## Leaf metabolites of esca-affected but foliar-asymptomatic versus healthy grapevines (Vitis vinifera 'Malvasia Fina')

Esca is a grapevine trunk disease in which wood-colonizing fungi such as Phaeomoniella chlamydospora, Phaeoacremonium minimum and Fomitiporia mediterranea cause brown streaking and decay of the wood. The disease can later produce tiger-stripe chlorosis and scorching of the leaves, which appears erratically from year to year. Leaves were collected at harvest time from field-grown, naturally infected 'Malvasia Fina' vines in a Portuguese vineyard. Vines with brown wood streaking but no leaf symptoms were compared with healthy vines that showed no signs of disease.

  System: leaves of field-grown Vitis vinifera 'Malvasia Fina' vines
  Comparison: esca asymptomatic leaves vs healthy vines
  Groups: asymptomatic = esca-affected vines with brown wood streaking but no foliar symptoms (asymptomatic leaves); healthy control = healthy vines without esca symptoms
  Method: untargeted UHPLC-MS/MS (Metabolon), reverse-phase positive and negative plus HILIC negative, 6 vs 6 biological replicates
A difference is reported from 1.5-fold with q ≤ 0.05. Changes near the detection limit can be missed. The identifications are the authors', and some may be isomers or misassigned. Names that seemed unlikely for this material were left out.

Of 330 compounds tested, none was higher and 5 lower in “asymptomatic” than in “healthy control”.

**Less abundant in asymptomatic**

| Molecule | Fold | q |
| --- | --- | --- |
| Nicotinamide riboside | 1.9-fold | 0.04 |
| Resveratrol | 1.8-fold | 0.02 |
| Cytidine | 1.7-fold | 0.04 |
| Guanosine | 1.6-fold | 0.04 |
| Nicotinic acid riboside | 1.5-fold | 0.02 |

Leaves of wood-symptomatic vines that look healthy have somewhat lower levels of the nucleosides cytidine and guanosine, of nicotinamide riboside and nicotinic acid riboside (precursors in pyridine nucleotide salvage), and of the grapevine stilbene resveratrol. All of these differences are under twofold. The vines were naturally infected in the field, so their disease status rests on years of visual inspection of wood and leaves.